# Negative-mode metabolite levels in blackcurrant berries (cv. Narve Viking) across ripening temperatures, photoperiods and outdoor growth

Blackcurrant plants were held in a phytotron at constant 12, 18 or 24 °C during the last three weeks of berry ripening, each combined with a natural long day (about 18 h), a 10 h short day, or a 10 h short day with a 3 h low-intensity night interruption that plants perceive as a long day while adding almost no light. Further plants were grown in pots outdoors under ambient summer conditions. Ripe berries were profiled by untargeted liquid chromatography–mass spectrometry in negative ion mode, with putative annotations from accurate mass.

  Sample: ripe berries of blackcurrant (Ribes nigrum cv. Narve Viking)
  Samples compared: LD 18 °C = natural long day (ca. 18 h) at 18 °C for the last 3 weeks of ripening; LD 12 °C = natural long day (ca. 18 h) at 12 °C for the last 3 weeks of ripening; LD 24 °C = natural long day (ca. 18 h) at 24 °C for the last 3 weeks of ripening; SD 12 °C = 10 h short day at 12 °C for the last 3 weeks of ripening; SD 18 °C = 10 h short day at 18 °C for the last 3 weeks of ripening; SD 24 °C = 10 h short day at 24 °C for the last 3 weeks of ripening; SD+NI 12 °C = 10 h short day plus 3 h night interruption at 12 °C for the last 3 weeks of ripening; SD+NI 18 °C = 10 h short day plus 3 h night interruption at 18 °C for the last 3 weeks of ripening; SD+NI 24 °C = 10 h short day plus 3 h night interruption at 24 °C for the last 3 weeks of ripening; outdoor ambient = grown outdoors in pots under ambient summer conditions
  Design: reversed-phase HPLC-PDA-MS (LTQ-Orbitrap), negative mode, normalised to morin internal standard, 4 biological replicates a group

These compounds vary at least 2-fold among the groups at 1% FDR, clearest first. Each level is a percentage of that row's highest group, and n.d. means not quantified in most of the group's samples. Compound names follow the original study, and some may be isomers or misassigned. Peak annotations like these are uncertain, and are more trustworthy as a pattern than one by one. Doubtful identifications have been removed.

| name | LD 18 °C | LD 12 °C | LD 24 °C | SD 12 °C | SD 18 °C | SD 24 °C | SD+NI 12 °C | SD+NI 18 °C | SD+NI 24 °C | outdoor ambient |
| --- | --- | --- | --- | --- | --- | --- | --- | --- | --- | --- |
| Myricetin galactoside | 79 | 100 | 11 | 62 | 62 | 15 | 70 | 54 | 16 | 81 |
| Cyanidin coumaroyl glucoside | 46 | 24 | 24 | 18 | 36 | 37 | 17 | 34 | 33 | 100 |
| Citramalic acid | 60 | 79 | 40 | 88 | 69 | 41 | 100 | 71 | 46 | 54 |
| Feruloyl glucoside | 45 | 44 | 100 | 63 | 44 | 71 | 56 | 42 | 88 | 50 |
| Succinic acid | 62 | 86 | 45 | 87 | 62 | 54 | 100 | 63 | 57 | 70 |
| Malic acid | 68 | 78 | 60 | 89 | 88 | 49 | 100 | 82 | 51 | 66 |
| Abscisic acid | 100 | 89 | 50 | 80 | 81 | 48 | 98 | 85 | 65 | 70 |
| Myricetin 3-rutinoside | 98 | 76 | 49 | 68 | 92 | 59 | 70 | 87 | 60 | 100 |
| Isorhamnetin 3-O-glucoside | 73 | 44 | 88 | 64 | 71 | 88 | 51 | 74 | 100 | 72 |
| 4-p-Coumaroylquinic acid | 73 | 73 | 53 | 84 | 74 | 39 | 100 | 64 | 45 | 57 |
| Uridine | 63 | 38 | 89 | 86 | 90 | 84 | 100 | 75 | 87 | 97 |

Temperature, rather than photoperiod, drives most of the variation: myricetin galactoside is low in all three 24 °C groups, whereas feruloyl glucoside is highest in them. Malic, citramalic and succinic acids tend to be higher at 12 °C than at 24 °C. Cyanidin coumaroyl glucoside is clearly highest in berries ripened outdoors.